# Lipid composition of spleen-associated adipose tissue in wild-type Wuzhishan pigs

This fat depot sits next to the spleen. It was collected from adult female Wuzhishan miniature pigs after a 24-hour fast and analysed by untargeted reversed-phase LC-MS lipidomics in positive-ion mode. The animals served as wild-type controls in a study of pigs with combined knockout of APOE and LDLR, two genes central to lipoprotein transport.

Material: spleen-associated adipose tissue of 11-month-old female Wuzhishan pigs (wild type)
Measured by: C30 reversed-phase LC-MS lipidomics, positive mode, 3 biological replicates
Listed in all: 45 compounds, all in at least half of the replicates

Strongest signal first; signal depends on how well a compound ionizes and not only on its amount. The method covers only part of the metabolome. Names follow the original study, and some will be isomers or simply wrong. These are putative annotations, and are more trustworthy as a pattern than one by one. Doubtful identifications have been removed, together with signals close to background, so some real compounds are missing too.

1. TG 16:1_18:1_18:1
2. TG 16:0_18:1_18:1
3. TG 18:2_18:2_18:2
4. TG 18:1_18:2_18:2
5. TG 18:0_18:2_18:2
6. TG 16:1_16:1_18:1
7. TG 18:2_18:2_18:3
8. TG 16:1_16:1_18:0
9. TG 16:0_16:1_16:1
10. PC 18:0_18:2
11. TG 17:0_18:1_18:1
12. TG 16:0_16:0_18:1
13. TG 18:2_18:2_20:1
14. TG 17:1_18:1_18:1
15. TG 17:1_18:1_18:2
16. DG 16:0_18:0
17. DG 18:1_18:2
18. DG 18:2_18:2
19. DG 16:0_16:0
20. PE P-18:0_20:4
21. SM 18:1;O2/18:0
22. DG 18:0_18:0
23. SM 18:1;O2/20:0
24. GlcCer 18:1;O2/22:0
25. PI 18:0_20:4
26. Cer 18:1;O2/16:0
27. TG 16:0_16:0_17:0
28. Sphinganine
29. Cer 18:1;O2/22:0
30. Cer 18:1;O2/18:0
31. Cer 18:1;O2/23:0
32. LPG 16:0
33. PE P-18:0/22:4
34. PS 18:0_20:4
35. Palmitoylethanolamide
36. LPC 18:1
37. LPE 20:4
38. LPC 20:4
39. CAR 14:0
40. LPG 18:0
41. CAR 16:1
42. CAR 2:0
43. CAR 14:1
44. LPC 18:3
45. 2-Methylbutyrylcarnitine

The top of the list consists of triacylglycerols, mainly with 16:0, 16:1, 18:1 and 18:2 chains. Phosphatidylcholine 18:0_18:2, diacylglycerols, sphingomyelins, ceramides and a glucosylceramide follow at much lower signal. Short- and long-chain acylcarnitines are detected only as traces.